Serum metabolite differences in human liver cirrhosis versus healthy controls, negative-ion LC-MS

Fasting serum was collected from hospitalized patients with clinically or pathologically diagnosed liver cirrhosis and from age- and sex-matched healthy people attending a physical examination. Patients with tumours, severe infection or other major organ disease were excluded. Metabolites were profiled by untargeted reverse-phase UPLC with high-resolution tandem mass spectrometry in negative ion mode. Cirrhosis impairs the liver's capacity to clear bile acids and to metabolize many compounds absorbed from the diet and the gut.

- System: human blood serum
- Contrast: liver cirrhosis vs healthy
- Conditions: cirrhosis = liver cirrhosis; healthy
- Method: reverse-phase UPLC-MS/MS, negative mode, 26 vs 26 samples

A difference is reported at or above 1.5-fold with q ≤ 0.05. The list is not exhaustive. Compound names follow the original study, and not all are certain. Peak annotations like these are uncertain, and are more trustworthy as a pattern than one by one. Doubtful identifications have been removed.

Of 94 compounds compared, 12 were higher and 18 lower in “cirrhosis” than in “healthy”.

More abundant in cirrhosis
{"metabolite": "Taurochenodeoxycholic acid", "fold_change": "44×", "same_direction_in": "26/26"}
{"metabolite": "Glycocholic acid", "fold_change": "39×", "same_direction_in": "26/26"}
{"metabolite": "Tauroursodeoxycholic acid", "fold_change": "18×", "same_direction_in": "24/26"}
{"metabolite": "Hexadecanedioic acid", "fold_change": "3.2×", "same_direction_in": "24/26"}
{"metabolite": "LPC 14:0", "fold_change": "2.9×", "same_direction_in": "20/26"}
{"metabolite": "9,10-DiHOME", "fold_change": "1.8×", "same_direction_in": "20/26"}
{"metabolite": "5'-Methylthioadenosine", "fold_change": "1.7×", "same_direction_in": "24/26"}
{"metabolite": "Xanthine", "fold_change": "1.6×", "same_direction_in": "23/26"}
{"metabolite": "Phenyllactic acid", "fold_change": "1.6×", "same_direction_in": "20/26"}
{"metabolite": "Bilirubin", "fold_change": "1.6×", "same_direction_in": "20/26"}
{"metabolite": "Inosine", "fold_change": "1.5×", "same_direction_in": "23/26"}
{"metabolite": "Hypoxanthine", "fold_change": "1.5×", "same_direction_in": "22/26"}

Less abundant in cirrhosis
{"name": "Theophylline", "fold_change": "14×", "same_direction_in": "20/26"}
{"name": "1,3,7-Trimethyluric acid", "fold_change": "11×", "same_direction_in": "22/26"}
{"name": "4-Ethylphenyl sulfate", "fold_change": "8.8×", "same_direction_in": "25/26"}
{"name": "p-Cresol sulfate", "fold_change": "6.1×", "same_direction_in": "24/26"}
{"name": "1-Methyluric acid", "fold_change": "4.9×", "same_direction_in": "25/26"}
{"name": "3-Methoxy-4-hydroxyphenylglycol sulfate", "fold_change": "4.4×", "same_direction_in": "24/26"}
{"name": "1-Methylxanthine", "fold_change": "4.1×", "same_direction_in": "25/26"}
{"name": "Hippuric acid", "fold_change": "3.8×", "same_direction_in": "22/26"}
{"name": "1,7-Dimethyluric acid", "fold_change": "2.9×", "same_direction_in": "23/26"}
{"name": "Indoxyl sulfate", "fold_change": "2.7×", "same_direction_in": "19/26"}
{"name": "Homovanillic acid sulfate", "fold_change": "2.5×", "same_direction_in": "20/26"}
{"name": "Capric acid", "fold_change": "2.4×", "same_direction_in": "21/26"}
{"name": "Caprylic acid", "fold_change": "2.3×", "same_direction_in": "21/26"}
{"name": "Arachidonic acid", "fold_change": "1.9×", "same_direction_in": "21/26"}
{"name": "Indole-3-acetic acid", "fold_change": "1.8×", "same_direction_in": "23/26"}
{"name": "EPA", "fold_change": "1.6×", "same_direction_in": "23/26"}
{"name": "N6-Methyllysine", "fold_change": "1.6×", "same_direction_in": "23/26"}
{"name": "Uridine", "fold_change": "1.5×", "same_direction_in": "23/26"}

Conjugated bile acids show the largest increases in cirrhosis, led by taurochenodeoxycholic and glycocholic acid, which fits reduced hepatic uptake of bile acids. Caffeine metabolites are lower, as are microbial-host co-metabolites such as 4-ethylphenyl sulfate, p-cresol sulfate, hippuric acid and indoxyl sulfate. The patients were hospitalized while the controls were not, so diet and common cirrhosis treatments may contribute to these differences; lactulose or antibiotics can alter gut microbial products, and ursodeoxycholic acid therapy can raise tauroursodeoxycholic acid.